TG 20:2_34:2

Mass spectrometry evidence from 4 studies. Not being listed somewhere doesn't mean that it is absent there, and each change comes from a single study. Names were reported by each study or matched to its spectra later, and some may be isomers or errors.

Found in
blood serum (Homo sapiens)  1 study
blood plasma (Homo sapiens)  1 study
breast cancer cell lines (Homo sapiens)  1 study
EO771 cells (Mus musculus)  1 study

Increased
6 months after COVID-19 hospitalization vs healthy controls, in EDTA blood plasma of adults: 1.6× (n=28)
palmitoleic acid (5 µM, 2 days) vs DMSO, in mouse EO771 breast cancer cells: 26× (n=3)